TG 16:0_30:0

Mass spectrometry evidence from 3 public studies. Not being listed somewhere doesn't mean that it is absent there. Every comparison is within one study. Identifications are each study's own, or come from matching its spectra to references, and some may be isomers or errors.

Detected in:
N/TERT-1 cells (Homo sapiens)	1 study
786-O xenograft tumor (Homo sapiens with Mus musculus)	1 study
EO771 cells (Mus musculus)	1 study

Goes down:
mouse EO771 breast cancer cells; palmitoleic acid (5 µM, 2 days) vs DMSO: 3.4x (n=3)